Mouse lung metabolites across endotoxin injury and Lactobacillus johnsonii treatment, positive-mode LC-MS

Mice received Lactobacillus johnsonii, a lactic acid gut bacterium, or PBS for 14 days, and an endotoxin (lipopolysaccharide, LPS) or PBS challenge. LPS causes acute lung injury with inflammation and edema. Whole lungs from the four groups were profiled by untargeted LC-MS in positive ion mode.

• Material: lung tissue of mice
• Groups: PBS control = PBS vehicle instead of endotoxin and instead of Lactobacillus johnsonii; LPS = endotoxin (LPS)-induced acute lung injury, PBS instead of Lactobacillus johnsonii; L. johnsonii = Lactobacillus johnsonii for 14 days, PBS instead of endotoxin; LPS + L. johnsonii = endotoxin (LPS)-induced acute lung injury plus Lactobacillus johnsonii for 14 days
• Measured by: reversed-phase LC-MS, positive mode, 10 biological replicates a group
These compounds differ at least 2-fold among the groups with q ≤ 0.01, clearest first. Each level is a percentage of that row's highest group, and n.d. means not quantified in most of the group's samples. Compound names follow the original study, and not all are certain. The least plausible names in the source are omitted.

Metabolite	PBS control	LPS	L. johnsonii	LPS + L. johnsonii
Guanine	100	10	48	6
CAR 4:0;OH	12	47	16	100
N-Acetylaspartic acid	12	92	13	100
Methionine sulfoxide	36	68	34	100
N-Acetylglutamic acid	39	74	36	100
Trimethylamine N-oxide	100	28	36	17
CAR 3:0	33	63	33	100
GMP	100	31	82	30
Cytosine	41	100	32	89
Glycerophosphoethanolamine	74	30	100	20
Ophthalmic acid	33	44	32	100
2-Methylbutyrylcarnitine	61	100	38	92
CAR 6:0	100	58	90	40
LPE 16:1	88	51	100	44
Pantothenic acid	44	86	46	100
4-Guanidinobutanoic acid	100	30	71	37
gamma-Glu-Cys	42	100	42	76
5-Hydroxyindoleacetic acid	100	53	83	47
Stearoyl ethanolamide	99	66	100	44
Leu-Pro	39	100	98	86
Palmitoylethanolamide	100	51	99	48

Short-chain acylcarnitines (CAR 3:0, CAR 4:0;OH), methionine sulfoxide, N-acetylglutamic acid and ophthalmic acid are highest in the two endotoxin-challenged groups. Guanine and GMP are lowest in those groups, and trimethylamine N-oxide is highest in untreated controls. Both endotoxin groups share most of these patterns, with or without the bacterium.